# Lipid mediators in bronchoalveolar lavage fluid of mock-infected C57BL/6 mice

Mice were given PBS in place of influenza virus and killed 13 days later, and their airways were washed with saline to collect bronchoalveolar lavage fluid. A targeted LC-MS/MS panel measured free polyunsaturated fatty acids and their oxidized derivatives (eicosanoids and related oxylipins) against deuterated internal standards. These lipids are made by cyclooxygenases, lipoxygenases and cytochrome P450 enzymes, and many act as signals in inflammation and its resolution.

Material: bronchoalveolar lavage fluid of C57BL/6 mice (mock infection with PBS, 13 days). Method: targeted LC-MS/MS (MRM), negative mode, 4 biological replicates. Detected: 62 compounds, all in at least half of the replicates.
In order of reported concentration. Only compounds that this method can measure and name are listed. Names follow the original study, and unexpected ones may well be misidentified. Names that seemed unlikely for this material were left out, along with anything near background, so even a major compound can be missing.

| rank | metabolite |
| --- | --- |
| 1 | Arachidonic acid |
| 2 | Adrenic acid |
| 3 | 9,10-DiHOME |
| 4 | HXB3 |
| 5 | 17-HDoHE |
| 6 | 12-HETE |
| 7 | 12,13-DiHOME |
| 8 | 9-HODE |
| 9 | 12,13-EpOME |
| 10 | 14-HDoHE |
| 11 | 13-OxoODE |
| 12 | 13-HODE |
| 13 | LTC4 |
| 14 | 13,14-Dihydro-15-keto-PGD2 |
| 15 | 9,10-EpOME |
| 16 | LTE4 |
| 17 | 11-HETE |
| 18 | 20-HDoHE |
| 19 | 6,15-Diketo-13,14-dihydro-PGF1a |
| 20 | 13,14-Dihydro-15-keto-PGE2 |
| 21 | 8-HDoHE |
| 22 | Prostaglandin E2 |
| 23 | Prostaglandin B2 |
| 24 | 13-HOTrE |
| 25 | 12-HEPE |
| 26 | 19,20-DiHDPA |
| 27 | 15-Keto-prostaglandin E2 |
| 28 | 19-HETE |
| 29 | Prostaglandin F2alpha |
| 30 | 9-HOTrE |
| 31 | 15-HETE |
| 32 | 19(20)-EpDPE |
| 33 | 12-HHTrE |
| 34 | 14,15-EET |
| 35 | PGD2 |
| 36 | Prostaglandin F1alpha |
| 37 | 5-HETE |
| 38 | 15-HEPE |
| 39 | 14,15-DiHETrE |
| 40 | LTD4 |
| 41 | 4-HDoHE |
| 42 | LTB4 |
| 43 | 20-Hydroxy-LTB4 |
| 44 | 16-HDoHE |
| 45 | 8-HETE |
| 46 | 8,9-EET |
| 47 | 8,9-DiHETrE |
| 48 | 13-HDoHE |
| 49 | 11,12-DiHETrE |
| 50 | 15-HETrE |
| 51 | Prostaglandin E1 |
| 52 | 5,6-DHET |
| 53 | 11,12-EET |
| 54 | 18-HETE |
| 55 | 10-HDoHE |
| 56 | 6-trans-LTB4 |
| 57 | tetranor-12R-HETE |
| 58 | 13-HOTrE(gamma) |
| 59 | 6-trans-12-epi-Leukotriene B4 |
| 60 | 12-epi-LTB4 |
| 61 | Prostaglandin J2 |
| 62 | 5-oxoETE |

Free arachidonic acid dominates, with adrenic acid well behind. Among the oxidized products, 9,10-DiHOME, the hepoxilin HXB3, 17-HDoHE, 12-HETE, 12,13-DiHOME, 9-HODE and 12,13-EpOME are the most abundant. Lavage recovers fluid diluted by the washing saline, so levels are concentrations in the recovered wash, not in airway lining fluid.